Acoziborole-resistant versus wild-type bloodstream-form Trypanosoma brucei, both exposed to acoziborole: metabolite changes

Two acoziborole-resistant clones of bloodstream-form Trypanosoma brucei Lister 427, selected by stepwise drug exposure and kept under drug, were compared with wild-type cells challenged with acoziborole. Acoziborole is a benzoxaborole that inhibits the mRNA processing endonuclease CPSF3. In wild-type cells it disturbs S-adenosylmethionine metabolism.

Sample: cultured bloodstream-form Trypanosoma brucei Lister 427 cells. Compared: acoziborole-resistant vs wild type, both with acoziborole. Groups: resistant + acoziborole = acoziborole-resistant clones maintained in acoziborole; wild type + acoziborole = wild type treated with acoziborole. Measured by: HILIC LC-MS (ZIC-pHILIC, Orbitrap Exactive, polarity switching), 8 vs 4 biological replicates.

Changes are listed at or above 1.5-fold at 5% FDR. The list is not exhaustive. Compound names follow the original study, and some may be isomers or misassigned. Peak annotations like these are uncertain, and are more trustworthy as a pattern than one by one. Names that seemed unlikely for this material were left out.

Of 105 compounds compared, 17 were higher and 9 lower in “resistant + acoziborole” than in “wild type + acoziborole”.

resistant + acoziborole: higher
molecule	fold_change	replicates_agreeing	q
Ribose	9.9-fold	8/8	4e-10
Carnitine	2.6-fold	8/8	0.0001
PE 34:2	2.2-fold	8/8	0.002
Sphinganine	2-fold	8/8	0.004
LPC 16:0	1.9-fold	8/8	0.0008
myo-Inositol	1.9-fold	8/8	0.02
Glycerol 3-phosphate	1.9-fold	8/8	0.01
Dihydroorotic acid	1.8-fold	8/8	0.008
LPC 18:0	1.7-fold	8/8	0.0005
Valine	1.7-fold	8/8	0.002
Ala-Pro	1.7-fold	8/8	0.01
Orotic acid	1.6-fold	7/8	0.04
Deoxyuridine	1.6-fold	8/8	0.02
PE 36:4	1.6-fold	8/8	0.03
PE 38:6	1.5-fold	8/8	0.03
Aspartic acid	1.5-fold	8/8	0.02
CAR 2:0	1.5-fold	8/8	0.02

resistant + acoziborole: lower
molecule	fold_change	replicates_agreeing	q
Adenine	3.6-fold	8/8	0.02
S-Adenosylmethionine	3.4-fold	8/8	1e-06
5'-Methylthioadenosine	3.2-fold	8/8	0.0009
Glutathione	2-fold	7/8	0.04
UDP-glucose	1.9-fold	8/8	0.0008
CDP-choline	1.9-fold	8/8	0.0004
Sedoheptulose	1.8-fold	8/8	0.004
Ornithine	1.7-fold	8/8	0.0005
Ala-Glu	1.6-fold	8/8	0.02

Many of the differences mirror the drug response of wild-type cells rather than features unique to resistance. S-adenosylmethionine, 5'-methylthioadenosine, adenine and ornithine accumulate in drug-treated wild-type cells but not in resistant cells. Carnitine, acetylcarnitine, dihydroorotate and orotate are higher in the resistant clones. The resistant side's eight replicates are four cultures of each of two clones isolated from a single selected line.